3-Aminoisobutyric acid

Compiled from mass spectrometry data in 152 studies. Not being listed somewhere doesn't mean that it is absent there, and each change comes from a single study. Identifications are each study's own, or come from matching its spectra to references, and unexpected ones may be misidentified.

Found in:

  blood plasma (Homo sapiens); 15 studies
  feces (Mus musculus); 13 studies
  blood serum (Homo sapiens); 11 studies
  blood serum (Mus musculus); 11 studies
  urine (Homo sapiens); 10 studies
  feces (Homo sapiens); 8 studies
  liver (Mus musculus); 6 studies
  cecal contents (Mus musculus); 4 studies
  colon contents (Mus musculus); 3 studies
  brain (Mus musculus); 3 studies
  blood serum (Sus scrofa); 3 studies
  blood serum (Bos taurus); 2 studies
  head (Drosophila melanogaster); 2 studies
  saliva (Homo sapiens); 2 studies
  breast milk (Homo sapiens); 2 studies
  hippocampus (Mus musculus); 2 studies
  blood plasma (Mus musculus); 2 studies
  heart (Mus musculus); 2 studies
  blood plasma (Rattus norvegicus); 2 studies
  feces (Rattus norvegicus); 2 studies
  leaf (Amaranthus caudatus); 1 study
  seed (Amaranthus caudatus); 1 study
  leaf (Amaranthus cruentus); 1 study
  seed (Amaranthus cruentus); 1 study
  leaf (Amaranthus hypochondriacus); 1 study
  seed (Amaranthus hypochondriacus); 1 study
  whole body (Anopheles coluzzii with Plasmodium falciparum); 1 study
  taproot (Beta vulgaris); 1 study
  hemolymph (Bombus terrestris); 1 study
  whole organism (Bombyx mori); 1 study
  whole larva (Bombyx mori); 1 study
  rumen fluid (Bos grunniens); 1 study
  liver (Bos taurus); 1 study
  blood plasma (Bos taurus); 1 study
  jejunal contents (Bos taurus); 1 study
  feces (Bos taurus); 1 study
  mammary gland (Bos taurus); 1 study
  rumen fluid (Bos taurus); 1 study
  skin (Capra hircus); 1 study
  blood serum (Capra hircus); 1 study
  intestinal contents (Cyprinus carpio); 1 study
  larva (Danio rerio); 1 study
  larva (Danio rerio with Streptococcus pneumoniae); 1 study
  whole body (Drosophila melanogaster); 1 study
  feces (Felis catus); 1 study
  cecal contents (Gallus gallus); 1 study
  liver (Gallus gallus); 1 study
  HEK293 cells (Homo sapiens); 1 study
  liver (Homo sapiens); 1 study
  bronchoalveolar lavage fluid (Homo sapiens with Mycoplasma pneumoniae); 1 study
  vagina (Homo sapiens); 1 study
  colostrum (Homo sapiens); 1 study
  HepG2 cells (Homo sapiens); 1 study
  diabetic foot ulcer (Homo sapiens with Staphylococcus aureus); 1 study
  left atrial appendage (Homo sapiens); 1 study
  synovial fluid (Homo sapiens); 1 study
  kidney (Homo sapiens); 1 study
  biliary organoids (Homo sapiens); 1 study
  bronchial epithelial lining fluid (Homo sapiens); 1 study
  sputum (Homo sapiens); 1 study
  Ramos cells (Homo sapiens); 1 study
  skin (Homo sapiens); 1 study
  patient-derived xenograft tumor (Homo sapiens with Mus musculus); 1 study
  breast tumor (Homo sapiens); 1 study
  hepatocytes (Homo sapiens); 1 study
  MCF-7 cells (Homo sapiens); 1 study
  MDA-MB-231 cells (Homo sapiens); 1 study
  glioblastoma xenograft (Homo sapiens with Mus musculus); 1 study
  follicular fluid (Homo sapiens); 1 study
  pancreas (Homo sapiens); 1 study
  Panc 10.05 cells (Homo sapiens); 1 study
  ISE6 cells (Ixodes scapularis); 1 study
  ISE6 cells (Ixodes scapularis with Anaplasma phagocytophilum); 1 study
  ISE6 cells (Ixodes scapularis with Borrelia burgdorferi); 1 study
  ISE6 cells (Ixodes scapularis with Rickettsia buchneri); 1 study
  seed (Medicago truncatula); 1 study
  group 2 innate lymphoid cells (Mus musculus); 1 study
  gastrocnemius muscle (Mus musculus); 1 study
  epididymal white adipose tissue (Mus musculus); 1 study
  skeletal muscle (Mus musculus); 1 study
  visceral white adipose tissue (Mus musculus); 1 study
  placenta (Mus musculus); 1 study
  fetal serum (Mus musculus); 1 study
  embryonic fibroblasts (Mus musculus); 1 study
  striatum (Mus musculus); 1 study
  grain (Oryza sativa); 1 study
  rumen contents (Ovis aries); 1 study
  feces (Panthera tigris altaica); 1 study
  colon contents (Rattus norvegicus); 1 study
  cecal content (Rattus norvegicus); 1 study
  myocardium (Rattus norvegicus); 1 study
  blood serum (Rattus norvegicus); 1 study
  urine (Rattus norvegicus); 1 study
  heart (Sus scrofa); 1 study
  grassland soil (microbial community); 1 study

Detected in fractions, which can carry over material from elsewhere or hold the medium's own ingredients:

  cultured cells, culture medium (Gardnerella vaginalis); 1 study
  urine, extracellular vesicles (Homo sapiens); 1 study
  Ect1/E6E7 cells, culture medium (Homo sapiens); 1 study
  End1/E6E7 cells, culture medium (Homo sapiens with Lactobacillus crispatus); 1 study
  VK2/E6E7 cells, culture medium (Homo sapiens); 1 study
  VK2/E6E7 cells, culture medium (Homo sapiens with Lactobacillus crispatus); 1 study
  cultured cells, culture medium (Lactobacillus crispatus); 1 study
  adipocytes differentiated from stromal vascular cells, culture medium (Mus musculus); 1 study

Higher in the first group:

  blood serum of male mice on a 60% high-fat diet | ApcMin/+ vs wild type, both on a high-fat diet | 2.4x (n=6)
  human MCF-7 breast cancer cells | methylation-defective PKM2 (3RK) vs wild-type PKM2, both re-expressed in PKM2 knockout cells | 1.5x (n=4)
  skin biopsies from the lower leg of older human adults | acute wound edge day 7 vs day 1 | 2.1x (n=13)

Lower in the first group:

  cecal content of 7-week-old female C57BL/6 mice | Charles River (hyperparasitemia-susceptible) vs Jackson (resistant) vendor mice | 6x (n=6)
  cecal content of 7-week-old female C57BL/6 mice | Envigo (hyperparasitemia-susceptible) vs Jackson (resistant) vendor mice | 3.3x (n=6)
  feces of mice | cefoperazone in drinking water vs clean water | 4.6x (n=5)
  feces of mice | non-absorbable antibiotics vs saline, both after total lung irradiation | 2x (n=6)
  liver of C57BL/6 mice | postnatal day 56 vs postnatal day 21, vehicle-treated | 1.5x (n=6)
  xenografts in Swiss nude mice of an IACS-010759-resistant patient-derived ER+ breast cancer bone metastasis model | IACS-010759 vs untreated, IACS-resistant PDX | 2.2x (n=6)
  rumen fluid of Holstein heifers | summer heat stress vs normal period, heifers | 2.7x (n=6)
  skin biopsies from the lower leg of older human adults | acute wound edge day 1 vs unwounded skin | 1.6x (n=13)
  bodies (thorax and abdomen) of adult male Drosophila melanogaster (w1118CS) | high sugar diet (7 days) vs control diet, both refed with glucose | 1.9x (n=5)